5alpha-Pregnan-3beta,20beta-diol monosulfate

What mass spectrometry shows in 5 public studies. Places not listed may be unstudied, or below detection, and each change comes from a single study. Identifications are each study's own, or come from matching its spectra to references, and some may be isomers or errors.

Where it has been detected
• blood plasma (Homo sapiens); 3 studies
• feces (Felis catus); 1 study
• feces (Homo sapiens); 1 study

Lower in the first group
• transplant recipients without GvHD (day 90) vs healthy sibling donors, in EDTA blood plasma of adults: 2.2x (n=31)
• transplant recipients at acute GvHD onset vs healthy sibling donors, in EDTA blood plasma of adults: 3.6x (n=12)